# Fecal metabolites of male C57BL/6 mice after five weeks of doxorubicin versus saline, negative ion mode

Male C57BL/6 mice were injected intraperitoneally with doxorubicin (5 mg/kg) or saline once a week for five weeks, and their feces were profiled. Doxorubicin is an anthracycline chemotherapy drug that poisons topoisomerase II and generates oxidative stress, and its use is limited by damage to the heart. The study asks whether the drug reshapes gut microbial metabolism, including butyrate, a short-chain fatty acid made by bacterial fermentation.

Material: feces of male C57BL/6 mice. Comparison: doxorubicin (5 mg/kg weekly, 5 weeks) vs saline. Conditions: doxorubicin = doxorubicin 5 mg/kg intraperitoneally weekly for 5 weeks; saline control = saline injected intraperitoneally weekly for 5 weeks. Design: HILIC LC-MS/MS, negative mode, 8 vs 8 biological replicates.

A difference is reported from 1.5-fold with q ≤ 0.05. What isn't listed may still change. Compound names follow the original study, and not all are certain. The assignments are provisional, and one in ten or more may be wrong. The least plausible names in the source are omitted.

Of 92 compounds compared, 13 were higher and 15 lower in “doxorubicin” than in “saline control”.

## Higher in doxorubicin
- Deoxycholic acid	4.5-fold, 8/8 agree, q=0.0001
- Lithocholic acid	3.6-fold, 8/8 agree, q=0.0002
- Citrulline	2.8-fold, 8/8 agree, q=0.0004
- Aspartic acid	2.7-fold, 8/8 agree, q=0.001
- N-Acetylglutamic acid	2.6-fold, 8/8 agree, q=0.0002
- FA 20:3	2.5-fold, 8/8 agree, q=0.002
- Cholic acid	2.5-fold, 8/8 agree, q=0.0004
- Pantothenic acid	2-fold, 8/8 agree, q=0.0004
- Adrenic acid	2-fold, 8/8 agree, q=0.0005
- Fucose	2-fold, 8/8 agree, q=0.001
- Pentadecanoic acid	1.9-fold, 8/8 agree, q=0.0004
- Glutamic acid	1.7-fold, 8/8 agree, q=0.02
- UDP-N-acetylglucosamine	1.6-fold, 7/8 agree, q=0.01

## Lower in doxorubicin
- Butyric acid	4.6-fold, 8/8 agree, q=0.0001
- Taurocholic acid	3.9-fold, 8/8 agree, q=0.0008
- Fructose	2.8-fold, 8/8 agree, q=0.0004
- Ribose	2.8-fold, 8/8 agree, q=0.001
- Soyasaponin I	2.4-fold, 8/8 agree, q=0.003
- Muramic acid	2.4-fold, 8/8 agree, q=0.0004
- Inosine	2.3-fold, 8/8 agree, q=0.004
- Lactic acid	2-fold, 8/8 agree, q=0.004
- Maltotriose	1.9-fold, 8/8 agree, q=0.01
- 3-Hydroxyisovaleric acid	1.8-fold, 8/8 agree, q=0.007
- Kynurenic acid	1.7-fold, 8/8 agree, q=0.002
- PI 36:4	1.7-fold, 8/8 agree, q=0.003
- N-Acetylneuraminic acid	1.6-fold, 8/8 agree, q=0.03
- LPE 18:0	1.6-fold, 8/8 agree, q=0.02
- PI 34:2	1.5-fold, 7/8 agree, q=0.04

Butyric acid is lower in feces of doxorubicin-treated mice. Among bile acids, the secondary bile acids deoxycholic and lithocholic acid are higher while the conjugated taurocholic acid is lower, a pattern that suggests more bacterial deconjugation and 7α-dehydroxylation. Fermentation-related sugars such as fructose, ribose and maltotriose are also lower.